Title: Lipids detected in greater omental fat of wild-type Wuzhishan pigs by negative-ion LC-MS

The greater omentum is an apron of peritoneum hanging from the stomach. It stores visceral fat and contains clusters of immune cells. Samples were taken from 11-month-old female wild-type Wuzhishan pigs after a 24-hour fast; these animals served as controls for pigs lacking apolipoprotein E and the LDL receptor. Lipids were analysed by C30 reversed-phase LC-MS in negative-ion mode, which detects triacylglycerols only weakly.

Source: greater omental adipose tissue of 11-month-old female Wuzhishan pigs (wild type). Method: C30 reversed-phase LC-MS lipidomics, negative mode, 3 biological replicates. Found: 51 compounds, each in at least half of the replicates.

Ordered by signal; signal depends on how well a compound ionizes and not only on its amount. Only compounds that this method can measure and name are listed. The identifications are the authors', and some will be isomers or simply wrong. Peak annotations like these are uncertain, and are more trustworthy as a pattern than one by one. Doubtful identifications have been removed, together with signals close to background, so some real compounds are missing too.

Oleic acid
TG 18:0_18:1_18:1
Arachidonic acid
Stearic acid
Docosapentaenoic acid
LPC 18:2
LPE 20:4
Cer 18:1;O2/24:0
Palmitic acid
FA 20:2
Adrenic acid
MG 18:0
Cer 18:1;O2/22:0
Cer 18:1;O2/16:0
DG 18:1_18:1
PE P-18:1/22:6
DG 16:1_18:1
Gondoic acid
Cer 18:1;O2/18:0
Cer 18:1;O2/23:0
MG 16:0
DG 18:1_18:2
LPC 18:1
PE P-18:0/20:5
LPC 20:4
LPE 18:1
LPC 16:0
DG 16:0_18:0
Cer 18:1;O2/20:0
HexCer 18:1;O2/16:0
Palmitoleic acid
DG 18:0_18:1
DG 18:0_18:0
Cer 18:0;O2/16:0
PE P-18:0/22:6
Dihomo-gamma-linolenic acid
PE P-18:0_20:4
Gb3 18:1;O2/16:0
PS 18:1_22:6
LPC 20:3
Cer 18:0;O2/22:0
LPI 20:4
PE 16:0_22:6
LPE 22:4
Docosahexaenoic acid
LPE 16:0
Myristic acid
FA 24:1
LPC 22:5
LPC 16:1
Palmitoylethanolamide

Besides free oleic acid, a stearoyl-dioleoyl triacylglycerol and arachidonic acid are prominent. Ceramides with 24:0, 22:0 and 16:0 chains are the main sphingolipids.